== Metabolites detected in serum of patients with locally advanced rectal cancer ==

Serum from patients with locally advanced rectal cancer, some with cancer cachexia (the wasting of skeletal muscle and fat that accompanies many cancers) and some without, was profiled by untargeted reversed-phase liquid chromatography–mass spectrometry. Compounds were annotated by matching fragmentation spectra against a reference library. The list pools all patients and gives no amounts, so it records what was detected rather than how much of each was present.

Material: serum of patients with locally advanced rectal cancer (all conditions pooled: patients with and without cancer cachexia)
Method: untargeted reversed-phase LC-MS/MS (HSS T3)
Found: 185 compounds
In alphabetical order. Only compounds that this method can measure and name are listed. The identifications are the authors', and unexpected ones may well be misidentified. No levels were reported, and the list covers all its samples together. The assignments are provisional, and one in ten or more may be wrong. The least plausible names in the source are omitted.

1,7-Dimethyluric acid; 1-Methylhistidine; 13-HODE; 2-Hydroxy-3-methylbutyric acid; 3-(3-Hydroxyphenyl)propanoic acid; 3-Hydroxybutyric acid; 3-Hydroxydecanoic acid; 3-Hydroxyisovaleric acid; 3-Hydroxyisovalerylcarnitine; 3-Hydroxymyristic acid; 3-Methyl-2-oxobutanoic acid; 3-Methyl-2-oxovaleric acid; 3-Methyluric acid; 4-Hydroxyhippuric acid; 4-Pyridoxic acid; 7-Methylguanine; 9-HODE; Adenosine; ADMA; Adrenic acid; Alanine; alpha-CEHC; alpha-Linolenic acid; Androsterone sulfate; Arginine; Aspartic acid; Azelaic acid; Benzoic acid; Betaine.
Bilirubin; Biliverdin; Caffeine; Caproic acid; CAR 10:0; CAR 10:1; CAR 12:0; CAR 12:1; CAR 14:0; CAR 14:1; CAR 14:2; CAR 16:0; CAR 16:1; CAR 18:1; CAR 2:0; CAR 3:0; CAR 4:0; CAR 5:0; CAR 6:0; CAR 8:0; Carnitine; Cholic acid; Choline; Citric acid; Citrulline; CMPF; Cortisol; Creatinine; Dehydroepiandrosterone sulfate.
Deoxycarnitine; Deoxycholic acid; Docosahexaenoic acid; Docosapentaenoic acid; Dodecanedioic acid; Ergothioneine; FA 20:2; gamma-Glu-Leu; gamma-Glu-Tyr; Glu-Val; Glucose; Glutamic acid; Glutamine; Gly-Phe; Glycerophosphocholine; Glycine; Glycochenodeoxycholic acid; Guanosine; Hexadecanedioic acid; HexCer 18:1;O2/16:0; Hippuric acid; Histidine; Homoarginine; Hydrocinnamic acid; Hydroxyisocaproic acid; Hydroxyproline; Hypoxanthine; Indole-3-acetic acid; Indoleacrylic acid.
Indolelactic acid; Indoxyl sulfate; Kynurenine; Lactic acid; Lauric acid; Leu-Trp; Leu-Val; Leucine; Linoleic acid; Lithocholic acid; LPC 15:0; LPC 16:0; LPC 16:1; LPC 17:0; LPC 18:0; LPC 18:1; LPC 18:2; LPC 18:3; LPC 20:0; LPC 20:1; LPC 20:3; LPC 20:4; LPC 22:4; LPC 22:5; LPC 22:6; LPC O-16:1; LPC O-18:0; LPC P-18:1; LPE 16:0.
LPE 16:1; LPE 17:0; LPE 18:0; LPE 18:1; LPE 18:2; LPE 18:3; LPE 20:1; LPE 20:2; LPE 20:3; LPE 20:4; LPE 20:5; LPE 22:6; LPI 18:0; LPI 20:4; Lysine; Malic acid; Methionine; Myristic acid; Myristoleic acid; N-Acetylleucine; N-Acetyltryptophan; N1-Methyl-2-pyridone-5-carboxamide; N1-Methyl-4-pyridone-3-carboxamide; N4-Acetylcytidine; Nicotinamide; Ornithine; p-Cresol glucuronide; p-Cresol sulfate; Palmitoylethanolamide.
Pantothenic acid; PC 17:0_18:2; PC 18:0_18:1; PC 18:0_20:4; PE 16:0_18:1; PE 16:0_18:2; PE 16:0_20:4; PE 18:1_18:2; PE P-16:0/18:2; PE P-18:0/20:4; Phenylacetic acid; Phenylacetylglutamine; Phenylalanine; PI 16:0_18:2; PI 16:0_20:4; PI 16:0_22:6; PI 18:0_22:6; Pipecolic acid; Protocatechuic acid; Pseudouridine; Pyroglutamic acid; Pyruvic acid; Riboflavin; SDMA; Serine; Stachydrine; Taurine; Taurocholic acid; Taurodeoxycholic acid.
Threonic acid; Threonine; Tiglylglycine; Trimethylamine N-oxide; Tryptophan; Tyrosine; Uric acid; Uridine; Ursodeoxycholic acid; Valine; Xanthine.

The annotations span acylcarnitines from acetylcarnitine up to long-chain species, many lysophosphatidylcholines and lysophosphatidylethanolamines, and both primary and secondary bile acids, including lithocholic and deoxycholic acid made by gut bacteria. Several other microbial co-metabolites are also present, such as indoxyl sulfate, p-cresol sulfate, phenylacetylglutamine and hippuric acid. Diet contributes too, seen in caffeine and its product 1,7-dimethyluric acid, stachydrine and ergothioneine, so part of the list reflects what patients ate and drank.